Astragalin

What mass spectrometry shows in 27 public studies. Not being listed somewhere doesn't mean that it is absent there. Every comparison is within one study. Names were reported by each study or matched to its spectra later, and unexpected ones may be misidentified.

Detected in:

needle (Cryptomeria fortunei)  2 studies
flower (Arabidopsis thaliana)  1 study
leaf (Arabidopsis thaliana)  1 study
leaf (Arabidopsis thaliana with Pseudomonas syringae)  1 study
leaf (Arachis hypogaea)  1 study
leaf (Baccharis organensis)  1 study
leaf (Bidens pilosa)  1 study
leaf (Blanchetia heterotricha)  1 study
leaf (Camellia lanceoleosa)  1 study
root (Camellia lanceoleosa)  1 study
stem (Camellia lanceoleosa)  1 study
flower (Camellia lanceoleosa)  1 study
seed kernel (Camellia lanceoleosa)  1 study
leaf (Camellia sinensis)  1 study
pericarp (Capsicum annuum)  1 study
seed (Capsicum annuum)  1 study
calyx (Capsicum annuum)  1 study
fruit stalk (Capsicum annuum)  1 study
shoot apical meristem (Carica papaya)  1 study
leaf (Chresta exsucca)  1 study
leaf (Chresta hatschbachii)  1 study
leaf (Chresta martii)  1 study
leaf (Chresta pycnocephala)  1 study
leaf (Chuquiraga spinosa)  1 study
pistil (Clematis)  1 study
whole plant (Cremastra appendiculata)  1 study
leaf (Cynara scolymus)  1 study
leaf (Dasyphyllum brasiliense)  1 study
flower (Dendrobium officinale)  1 study
fruit (Fragaria x ananassa)  1 study
leaf (Ginkgo biloba)  1 study
leaf (Glycine max)  1 study
seed (Glycine max)  1 study
stem (Glycine max)  1 study
leaf (Gymnanthemum amygdalinum)  1 study
leaf (Lychnophora salicifolia)  1 study
leaf (Matricaria chamomilla)  1 study
leaf (Nicotiana tabacum)  1 study
needle (Pinus nigra)  1 study
root (Prunus mume with Prunus persica)  1 study
root (Prunus mume)  1 study
berry (Ribes nigrum)  1 study
leaf (Tanacetum parthenium)  1 study
leaf (Vernonanthura phosphorica)  1 study
seed (Vicia faba)  1 study
flower (Vitex negundo)  1 study
leaf (Vitex negundo)  1 study
grape juice (Vitis labrusca)  1 study
wine (Vitis vinifera)  1 study
fermented vegetable (microbial community with Brassica napus with Allium chrysanthum)  1 study

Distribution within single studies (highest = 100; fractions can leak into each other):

Capsicum annuum: calyx 100, pericarp 99, fruit stalk 77, seed 19, down to placenta 5
Vitex negundo: flower 100, leaf 13, stem 5
Camellia lanceoleosa: stem 100, flower 83, leaf 59, root 53, down to seed coat 1

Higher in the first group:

roots of Stylosanthes guianensis grown in acidic soil; Bradyrhizobium LZ3-2 inoculation vs uninoculated, 60 days in acidic soil: 1.5× (n=3)
experimental Cabernet Sauvignon red wines from Chilean vineyards; super-premium vs standard quality wines: 4.9× (n=7)

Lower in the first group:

Huang Suan fermented vegetable made from young rapeseed pods and Allium chrysanthum; fermentation day 5 vs day 0: 6.8× (n=3)
Huang Suan fermented vegetable made from young rapeseed pods and Allium chrysanthum; fermentation day 10 vs day 0: 11× (n=3)
Huang Suan fermented vegetable made from young rapeseed pods and Allium chrysanthum; fermentation day 15 vs day 0: 9.8× (n=3)
Huang Suan fermented vegetable made from young rapeseed pods and Allium chrysanthum; fermentation day 20 vs day 0: 26× (n=3)
fruit of cultivated strawberry (Fragaria x ananassa 'Benihoppe'); FaCMT3 mutant vs wild type, full red fruit: 1.9× (n=3)
leaves of 5-week-old Arabidopsis thaliana plants (Col-0 background); med16 mutant vs wild type, both 72 h after P. syringae infection: 1.9× (n=4)
leaves of 5-week-old Arabidopsis thaliana plants (Col-0 background); med25 mutant vs wild type, both 72 h after P. syringae infection: 1.6× (n=4)
leaves of Glycine max plants at 85 days; high-protein low-oil substitution line vs Suinong14: 2.1× (n=5)
developing seeds of Vicia faba; 45 vs 30 days after anthesis, vegetable cultivar TongCanXian No.7: 2900× (n=6)

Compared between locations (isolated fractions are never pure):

Vitex negundo; flower vs stem: 21× higher (n=3)
Vitex negundo; flower vs leaf: 8× higher (n=3)
Capsicum annuum; placenta vs pericarp: 21× lower (n=3)
Capsicum annuum; seed vs pericarp: 5.4× lower (n=3)
Camellia lanceoleosa; seed kernel vs seed coat: 23× higher (n=3)
Vitex negundo; stem vs leaf: 2.6× lower (n=3)
Camellia lanceoleosa; stem vs leaf: 1.8× higher (n=3)
single-cultivar red wines from Vitis vinifera grapes (2016 vintage, before malolactic fermentation); Sangiovese wines from Tuscany vs Sangiovese wines from Romagna: 3.4× lower (n=7)